**Metabolites in mucus from jejunal Peyer's patches of Bactrian camels (HILIC negative mode)**

Healthy Bactrian camels were sampled by swabbing mucus from Peyer's patches in the jejunum after the lumen had been rinsed with saline. Bactrian camels carry these lymphoid aggregates throughout the small intestine rather than mainly in the ileum. Extracts were analysed by untargeted HILIC LC-MS/MS in negative ion mode.

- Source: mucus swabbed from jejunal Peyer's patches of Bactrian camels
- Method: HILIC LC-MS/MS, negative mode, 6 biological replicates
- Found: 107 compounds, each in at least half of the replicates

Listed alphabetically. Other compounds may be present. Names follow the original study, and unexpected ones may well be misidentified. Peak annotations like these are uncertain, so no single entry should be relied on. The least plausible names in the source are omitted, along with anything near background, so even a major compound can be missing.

- 12-Ketodeoxycholic acid
- 2-Aminoadipic acid
- 2-Hydroxy-3-methylbutyric acid
- 2-Hydroxyisobutyric acid
- 2-Hydroxyisocaproic acid
- 2-Methylcitric acid
- 2-Oxoglutaric acid
- 3-Hydroxy-3-methylglutaric acid
- 3-Hydroxybutyric acid
- 3-Methyl-2-oxobutanoic acid
- 4-Guanidinobutanoic acid
- 4-Hydroxycinnamic acid
- 5-Methyluridine
- 7-Ketodeoxycholic acid
- Acetylglycine
- Adenine
- ADP
- Allantoin
- alpha-Linolenic acid
- Arachidonic acid
- Argininosuccinic acid
- Asparagine
- Azelaic acid
- Benzoic acid
- Biliverdin
- cAMP
- Caproic acid
- Carbamoylaspartic acid
- Carnosine
- Cholic acid
- cis-Aconitic acid
- Citric acid
- CMP
- Creatinine
- Cystathionine
- Cysteic acid
- dCMP
- Deoxycholic acid
- Deoxyguanosine
- Desaminotyrosine
- dTMP
- EPA
- Ferulic acid
- Gluconic acid
- Glucose
- Glucose 6-phosphate
- Glucuronic acid
- Glutamic acid
- Glutamine
- Gly-Leu
- Glyceric acid
- Guanosine
- Hexadecanedioic acid
- Hydroxyphenyllactic acid
- Hypotaurine
- Hypoxanthine
- IMP
- Indole-3-acetic acid
- Indole-3-carboxylic acid
- Indolelactic acid
- Isethionic acid
- Isoleucine
- Kynurenic acid
- Lactic acid
- Lauric acid
- Lithocholic acid
- LPA 16:0
- LPA 18:1
- Malic acid
- Methionine
- myo-Inositol
- N-Acetylalanine
- N-Acetylglucosamine
- N-Acetylglucosamine 6-phosphate
- N-Acetylleucine
- N-Acetylserine
- N-Acetylvaline
- N-Glycolylneuraminic acid
- Nicotinic acid
- Ornithine
- Orotic acid
- Pantothenic acid
- PE 16:0_18:2
- Pentadecanoic acid
- Phenylacetylglycine
- Pseudouridine
- Pyroglutamic acid
- Pyrophosphate
- Riboflavin
- Ribose
- Ribulose 5-phosphate
- S-Adenosylhomocysteine
- Sebacic acid
- Succinic acid
- Taurine
- Taurochenodeoxycholic acid
- Taurocholic acid
- Taurodeoxycholic acid
- Tetradecanedioic acid
- Threonic acid
- Threonine
- Thymidine
- Tryptophan
- Tyrosine
- UMP
- Uracil
- Xanthosine

Bile acids, free amino acids, nucleotides and nucleosides, organic acids and diet-derived phenolic acids make up the list. Argininosuccinic acid, an intermediate of arginine synthesis, is among the compounds detected. The swabs carry luminal and microbial material along with host mucus.